Metabolites in rumen fluid of Holstein growing heifers in spring (LC-MS, positive mode)

Rumen fluid from Holstein growing heifers about seven months old was collected by oral stomach tube in April, a period of low heat load. It was filtered, frozen and analysed by untargeted reverse-phase LC-MS in positive ion mode. This mode favours nitrogen-containing compounds such as amino acids, nucleobases, dipeptides and acylcarnitines.

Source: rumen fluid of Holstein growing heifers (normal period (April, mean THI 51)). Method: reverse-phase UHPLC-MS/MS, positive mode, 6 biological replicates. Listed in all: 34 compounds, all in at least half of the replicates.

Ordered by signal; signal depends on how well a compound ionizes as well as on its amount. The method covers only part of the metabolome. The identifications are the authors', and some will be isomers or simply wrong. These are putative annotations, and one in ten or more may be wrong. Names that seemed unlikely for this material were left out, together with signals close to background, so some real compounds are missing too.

| rank | compound |
| --- | --- |
| 1 | Hypoxanthine |
| 2 | Sphinganine |
| 3 | Leu-Pro |
| 4 | Tryptophan |
| 5 | Betaine |
| 6 | Pantothenic acid |
| 7 | Nicotinic acid |
| 8 | Val-Pro |
| 9 | Sphingosine |
| 10 | MG 18:1 |
| 11 | Pipecolic acid |
| 12 | Cytidine |
| 13 | Maltose |
| 14 | Adenosine |
| 15 | MG 18:0 |
| 16 | Indolelactic acid |
| 17 | Asp-Phe |
| 18 | Adenine |
| 19 | CAR 18:0 |
| 20 | Asp-Glu |
| 21 | Ala-Ile |
| 22 | Equol |
| 23 | Guanine |
| 24 | Riboflavin |
| 25 | Choline |
| 26 | 3-Methylindole |
| 27 | CAR 3:0 |
| 28 | Thiamine |
| 29 | CAR 2:0 |
| 30 | CAR 16:0 |
| 31 | CAR 18:1 |
| 32 | CMP |
| 33 | Deoxyadenosine |
| 34 | CAR 10:0 |

Hypoxanthine, a purine degradation product, leads the list. The sphingoid bases sphinganine and sphingosine rank high; several rumen bacteria make sphingolipids. Proline-containing dipeptides such as Leu-Pro and Val-Pro, and B vitamins including pantothenic acid, nicotinic acid, riboflavin and thiamine, are also present.